Metabolites annotated in fermenting Muscat grape must and wine (Vitis vinifera) by positive-mode LC-MS

Muscat grapes from Piedmont in Italy and Limnos Island in Greece were vinified in two wineries using the same white-wine protocol, with an inoculated Saccharomyces cerevisiae starter. Must and wine were sampled before inoculation, 72 hours into fermentation and at its end. Clarified, diluted samples were profiled by reverse-phase UPLC-QTOF mass spectrometry in positive ion mode. This page lists the compounds annotated across all samples together, without amounts.

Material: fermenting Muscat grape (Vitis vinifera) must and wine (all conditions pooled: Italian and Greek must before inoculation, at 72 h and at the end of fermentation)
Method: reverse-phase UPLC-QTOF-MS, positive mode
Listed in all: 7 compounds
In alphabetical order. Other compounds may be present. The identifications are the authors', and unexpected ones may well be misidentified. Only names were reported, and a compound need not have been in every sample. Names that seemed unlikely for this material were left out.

Arginine
Glutamine
Isoleucine
Phenylalanine
Tryptophan
UMP
Xanthine

Most of the annotated names are amino acids, including arginine and glutamine, which are among the nitrogen sources yeast take up from grape must during fermentation. The nucleotide UMP and the purine xanthine are also annotated and may come from the grape or from yeast nucleotide turnover. Because these are untargeted annotations pooled across both regions and all stages, the list shows what was detected, not when or where.